Metabolites detected in feces of healthy male C57BL/6J mice by positive-mode LC-MS

Fresh feces were collected from healthy male C57BL/6J mice that served as untreated controls in a study of chemically induced colitis. Their extracts were profiled by untargeted reverse-phase LC-MS in positive ion mode. Fecal material mixes undigested diet, host secretions such as bile, shed intestinal cells and the products of gut bacteria.

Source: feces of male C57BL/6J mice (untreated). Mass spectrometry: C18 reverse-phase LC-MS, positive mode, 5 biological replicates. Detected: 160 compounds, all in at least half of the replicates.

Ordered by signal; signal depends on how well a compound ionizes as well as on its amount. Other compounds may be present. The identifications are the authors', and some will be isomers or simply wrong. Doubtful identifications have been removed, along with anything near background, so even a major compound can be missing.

| Rank | Metabolite |
| --- | --- |
| 1 | Leucine |
| 2 | Phenylalanine |
| 3 | LPC 16:0 |
| 4 | Picolinic acid |
| 5 | LPC 18:0 |
| 6 | Betaine |
| 7 | Methionine |
| 8 | LPE 16:0 |
| 9 | Adenine |
| 10 | MG 18:2 |
| 11 | Sphingosine |
| 12 | MG 18:1 |
| 13 | 12-Ketolithocholic acid |
| 14 | Proline |
| 15 | Deoxyadenosine |
| 16 | LPC 18:1 |
| 17 | Hyocholic acid |
| 18 | Choline |
| 19 | Isodeoxycholic acid |
| 20 | Pipecolic acid |
| 21 | Leu-Val |
| 22 | 7-Methylguanine |
| 23 | Phe-Pro |
| 24 | LPC 18:2 |
| 25 | Pro-Val |
| 26 | Tryptophan |
| 27 | Kynurenic acid |
| 28 | Trigonelline |
| 29 | Gly-Leu |
| 30 | Oleoyl ethanolamide |
| 31 | Lysine |
| 32 | 13-HODE |
| 33 | Pro-Tyr |
| 34 | Urocanic acid |
| 35 | Phytosphingosine |
| 36 | LPC 17:0 |
| 37 | Citrulline |
| 38 | Adenosine |
| 39 | Pyroglutamic acid |
| 40 | Spermidine |
| 41 | Palmitoylethanolamide |
| 42 | N-Acetyllysine |
| 43 | Cer 18:1;O2/16:0 |
| 44 | Thr-Leu |
| 45 | Sphinganine |
| 46 | Stachydrine |
| 47 | Creatinine |
| 48 | gamma-Glu-Leu |
| 49 | Thiamine |
| 50 | Arginine |
| 51 | Ala-Pro |
| 52 | LPE 18:1 |
| 53 | Cytosine |
| 54 | Thr-Pro |
| 55 | Lys-Pro |
| 56 | Equol |
| 57 | Histidine |
| 58 | Carnitine |
| 59 | Ser-Leu |
| 60 | Stearoyl ethanolamide |
| 61 | Pyridoxine |
| 62 | Ala-Leu |
| 63 | Pro-Arg |
| 64 | Val-Phe |
| 65 | Thr-Phe |
| 66 | Lys-Val |
| 67 | Creatine |
| 68 | Gly-Pro |
| 69 | N8-Acetylspermidine |
| 70 | 4-Acetamidobutanoic acid |
| 71 | Lys-Leu |
| 72 | CAR 18:1 |
| 73 | Riboflavin |
| 74 | Leu-Phe |
| 75 | Leu-Asn |
| 76 | CAR 16:0 |
| 77 | Indole |
| 78 | LPC 14:0 |
| 79 | 12,13-DiHOME |
| 80 | Pro-Trp |
| 81 | Hexadecanedioic acid |
| 82 | 4-Hydroxyproline |
| 83 | ADMA |
| 84 | Phe-Gly |
| 85 | DG 16:1_18:2 |
| 86 | Lys-Phe |
| 87 | Linoleic acid |
| 88 | Glutamine |
| 89 | Guanosine |
| 90 | N-Acetylarginine |
| 91 | gamma-Glu-Phe |
| 92 | gamma-Glu-Val |
| 93 | Met-Pro |
| 94 | CAR 18:0 |
| 95 | Thr-Val |
| 96 | LPC 22:6 |
| 97 | Pro-Hyp |
| 98 | Ala-Val |
| 99 | Dimethylglycine |
| 100 | Val-Tyr |
| 101 | Trp-Leu |
| 102 | LPC 15:0 |
| 103 | Arg-Leu |
| 104 | Methionine sulfoxide |
| 105 | 3-Hydroxyanthranilic acid |
| 106 | MG 16:0 |
| 107 | Val-Gln |
| 108 | CAR 2:0 |
| 109 | Nicotinamide |
| 110 | CAR 14:1 |
| 111 | Cyclo(His-Pro) |
| 112 | CAR 18:2 |
| 113 | Trp-Val |
| 114 | Gly-Trp |
| 115 | Phe-Thr |
| 116 | MG 16:1 |
| 117 | Glu-Gly |
| 118 | Indole-3-acetic acid |
| 119 | 4-Guanidinobutanoic acid |
| 120 | AMP |
| 121 | MG 20:4 |
| 122 | Hexanoylglycine |
| 123 | Ser-Val |
| 124 | Trp-Ser |
| 125 | Coproporphyrin III |
| 126 | Glu-Tyr |
| 127 | Ornithine |
| 128 | CAR 12:0 |
| 129 | Val-His |
| 130 | 1-Methylhistidine |
| 131 | Val-Arg |
| 132 | N6,N6,N6-Trimethyllysine |
| 133 | Dihydrodaidzein |
| 134 | Thr-Trp |
| 135 | Gly-Tyr |
| 136 | Deoxycytidine |
| 137 | Tyr-Tyr |
| 138 | Ala-Gln |
| 139 | CAR 16:1 |
| 140 | CAR 14:0 |
| 141 | Biliverdin |
| 142 | Histamine |
| 143 | Phe-Ala |
| 144 | Thr-Lys |
| 145 | Gly-Gln |
| 146 | N6-Methyllysine |
| 147 | 1-Methyladenosine |
| 148 | Leu-Ala |
| 149 | DG 18:1_18:2 |
| 150 | Thr-His |
| 151 | Glycerophosphocholine |
| 152 | Thr-Arg |
| 153 | Gly-His |
| 154 | LPC 20:4 |
| 155 | Agmatine |
| 156 | Spermine |
| 157 | Guanidoacetic acid |
| 158 | LPC 22:5 |
| 159 | MG 18:0 |
| 160 | Met-Lys |

Free amino acids led by leucine and phenylalanine, and lysophosphatidylcholines rank highest, alongside many short peptides, consistent with digestion products and shed membranes. Secondary bile acids such as 12-ketolithocholic and isodeoxycholic acid, and the soy isoflavone metabolites equol and dihydrodaidzein, reflect bacterial transformation of host bile and dietary compounds.